== Anthocyanins in juice from control Isabel Precoce grapes (Vitis labrusca) grown in southern Brazil ==

Isabel Precoce is an early-ripening Vitis labrusca cultivar that is widely used for juice in Brazil. Juice was steam-extracted from grapes grown in Bento Gonçalves, southern Brazil, on control vines that were sprayed with water in a trial of methyl jasmonate, an elicitor of phenolic biosynthesis.

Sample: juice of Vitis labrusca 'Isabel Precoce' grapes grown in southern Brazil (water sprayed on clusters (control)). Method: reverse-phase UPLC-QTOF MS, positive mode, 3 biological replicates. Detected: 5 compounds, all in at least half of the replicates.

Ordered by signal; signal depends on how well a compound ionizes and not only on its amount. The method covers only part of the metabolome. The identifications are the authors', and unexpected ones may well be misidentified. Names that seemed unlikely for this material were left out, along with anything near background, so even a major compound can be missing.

1. Malvidin 3-glucoside
2. Peonidin 3-glucoside
3. Petunidin 3-glucoside
4. Cyanidin 3-glucoside
5. Delphinidin 3-glucoside

Malvidin and peonidin 3-glucosides, whose B-rings are methylated, give the strongest signals, and the delphinidin and cyanidin forms are minor.